Galactose 6-phosphate

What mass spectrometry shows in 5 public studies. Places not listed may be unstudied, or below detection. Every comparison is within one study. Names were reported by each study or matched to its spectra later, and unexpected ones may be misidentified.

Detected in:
* Panc 10.05 cells (Homo sapiens) | 1 study
* gastrocnemius muscle (Mus musculus) | 1 study
* visceral white adipose tissue (Mus musculus) | 1 study
* brain (Mus musculus) | 1 study
* leaf (Nicotiana tabacum) | 1 study